Title: Small molecules in mouse fetal brain at embryonic day 15.5

Whole brains were dissected from mouse fetuses at embryonic day 15.5, when neurogenesis is under way, and profiled by reverse-phase liquid chromatography–mass spectrometry in negative ion mode.

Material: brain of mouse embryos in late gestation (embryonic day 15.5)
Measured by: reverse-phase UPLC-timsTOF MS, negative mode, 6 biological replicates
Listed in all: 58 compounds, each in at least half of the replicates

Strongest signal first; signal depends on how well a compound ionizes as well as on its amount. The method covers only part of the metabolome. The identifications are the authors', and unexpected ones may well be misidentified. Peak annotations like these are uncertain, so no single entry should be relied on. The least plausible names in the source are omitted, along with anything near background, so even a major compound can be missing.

Inosine
Adenylosuccinic acid
Glutathione disulfide
Pantothenic acid
Ascorbic acid
Tryptophan
N-Acetylaspartylglutamic acid
Uridine
UMP
Phenylalanine
Citric acid
ADP
IMP
UDP-N-acetylgalactosamine
Taurine
GMP
N-Acetylaspartic acid
Palmitic acid
Leucine
Malic acid
Fumaric acid
Tyrosine
Glutathione
GDP
Guanosine
Arachidonic acid
Pyruvic acid
Xanthosine
Hypoxanthine
Pyroglutamic acid
Gluconic acid
UDP-glucuronic acid
Indolelactic acid
Pyrrole-2-carboxylic acid
16-Hydroxyhexadecanoic acid
Stearic acid
gamma-Glu-Leu
Lysine
Aspartic acid
N-Acetylalanine
N4-Acetylcytidine
Vaccenic acid
Histidine
Threonic acid
gamma-Glu-Met
Bilirubin
Glutamine
Cytidine 3'-monophosphate
Adenosine
N-Acetylphenylalanine
N-Acetylmethionine
Azelaic acid
N-Acetylglutamic acid
Phenylacetylglycine
Linoleic acid
Hippuric acid
Gly-Ile
Asp-Phe

N-acetylaspartylglutamate and N-acetylaspartate, both made mainly by neurons, rank among the top ten and near the top respectively. Inosine, adenylosuccinate, IMP and UMP point to active nucleotide metabolism. Glutathione is seen mostly as its disulfide, which can partly form during extraction.